**Leu-Arg**

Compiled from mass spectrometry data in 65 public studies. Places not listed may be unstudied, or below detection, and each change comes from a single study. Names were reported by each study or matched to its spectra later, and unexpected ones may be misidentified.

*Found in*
- feces (Mus musculus): 11 studies
- feces (Homo sapiens): 6 studies
- cecal contents (Mus musculus): 4 studies
- liver (Mus musculus): 4 studies
- intestinal contents (Acrossocheilus fasciatus): 1 study
- cultured cells (Alexandrium pacificum): 1 study
- hindgut (Apis mellifera): 1 study
- leaf (Arabidopsis thaliana): 1 study
- leaf (Arabidopsis thaliana with Pseudomonas syringae): 1 study
- polyp (Aurelia coerulea): 1 study
- polyp (Aurelia coerulea with Bacillus paramycoides): 1 study
- fruiting body (Auricularia heimuer): 1 study
- leaf (Avena sativa): 1 study
- coelomic fluid (Azumapecten farreri): 1 study
- cultured cells (Bacillus siamensis): 1 study
- whole larva (Bombyx mori): 1 study
- shoot apical meristem (Carica papaya): 1 study
- intestine (Ctenopharyngodon idella): 1 study
- root (Cucurbita pepo): 1 study
- cecal contents (Gallus gallus): 1 study
- jejunal contents (Gallus gallus): 1 study
- cultured cells (Hannaella zeae): 1 study
- cultured cells (Helicobacter pylori): 1 study
- HONE-1 cells (Homo sapiens): 1 study
- HEK293 cells (Homo sapiens): 1 study
- stomach (Homo sapiens): 1 study
- saliva (Homo sapiens): 1 study
- skin fibroblasts (Homo sapiens): 1 study
- A549 cells (Homo sapiens): 1 study
- A549 cells (Homo sapiens with Alphainfluenzavirus influenzae): 1 study
- cultured cells (Klebsiella pneumoniae): 1 study
- intestinal contents (Micropterus salmoides): 1 study
- colon contents (Mus musculus): 1 study
- hepatocellular carcinoma (Mus musculus): 1 study
- intestinal contents (Mus musculus): 1 study
- intestinal contents (Mus musculus with Escherichia coli): 1 study
- stomach (Mus musculus): 1 study
- NIH-3T3 cells (Mus musculus): 1 study
- root (Nicotiana tabacum): 1 study
- cultured cells (Nostoc sp.): 1 study
- longissimus dorsi muscle (Oryctolagus cuniculus): 1 study
- rhizome (Paris polyphylla): 1 study
- cecal contents (Rattus norvegicus): 1 study
- blood serum (Rattus norvegicus): 1 study
- cultured cells (Staphylococcus aureus): 1 study
- cultured cells (Streptomyces virginiae): 1 study

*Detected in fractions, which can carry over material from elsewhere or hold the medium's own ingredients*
- cultured cells, culture medium (Akkermansia muciniphila): 1 study
- cultured cells, culture medium (Enterococcus faecium): 1 study
- cultured cells, culture medium (Rhizopus microsporus): 1 study
- cultured cells, culture medium (Saccharomyces cerevisiae with Weissella confusa): 1 study
- cultured cells, culture medium (Streptomyces sp. HU2014): 1 study
- cultured cells, culture medium (Weissella confusa): 1 study

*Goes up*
- DSS-induced colitis vs healthy control — cecal contents of C57 mice — 2.8× (n=8)
- confrontation culture with fungal pathogen vs KH13 grown alone — mycelium of Streptomyces strain KH13 (Streptomyces virginiae) scraped from CPDA plates — 5.6× (n=3)
- Weissella confusa-conditioned medium vs fresh YPDM — culture supernatant of Saccharomyces cerevisiae F23 — 2.6× (n=3)
- ketogenic diet vs control purified diet — feces of mice — 3.7× (n=5)
- high-fat diet vs control diet — feces of mice — 4.4× (n=3)

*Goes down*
- intestinal Muc2 knockout vs wild type, both with cerulein-induced acute pancreatitis — cecal contents of mice — 2.4× (n=5)
- after vs before S. cerevisiae F23 cultivation in Weissella-conditioned medium — culture supernatant of Saccharomyces cerevisiae F23 vs culture supernatant of Weissella confusa AR1038 grown in YPDM, filter-sterilized — 5.9× (n=3)
- control purified diet vs chow — feces of mice — 14× (n=5)